PC 33:2

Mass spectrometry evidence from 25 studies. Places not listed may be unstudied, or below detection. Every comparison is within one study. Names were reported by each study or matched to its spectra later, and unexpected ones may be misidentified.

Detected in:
• blood plasma (Homo sapiens); 4 studies
• blood serum (Homo sapiens); 3 studies
• whole body (Anopheles coluzzii with Plasmodium falciparum); 1 study
• wing (Bombyx mori); 1 study
• young adult (Caenorhabditis elegans); 1 study
• whole organism (Caenorhabditis elegans); 1 study
• skeletal muscle (Homo sapiens); 1 study
• neuroblastoma PDX-derived organoid cells (Homo sapiens); 1 study
• breast milk (Homo sapiens); 1 study
• blood plasma (Homo sapiens with Plasmodium falciparum); 1 study
• esophageal squamous cell carcinoma cells (Homo sapiens); 1 study
• monocyte-derived macrophages (Homo sapiens with Mycobacterium tuberculosis); 1 study
• gastrocnemius muscle (Mus musculus); 1 study
• liver (Mus musculus); 1 study
• blood plasma (Mus musculus); 1 study
• heart (Mus musculus); 1 study
• hepatocytes (Mus musculus); 1 study
• testis (Mytilus edulis); 1 study
• ovary (Mytilus edulis); 1 study
• berry (Vitis vinifera); 1 study

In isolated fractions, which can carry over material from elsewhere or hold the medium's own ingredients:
• retina, photoreceptor outer segments (Danio rerio); 1 study

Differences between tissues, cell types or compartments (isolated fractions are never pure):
• Mytilus edulis | ovary vs testis | 140x lower (n=43)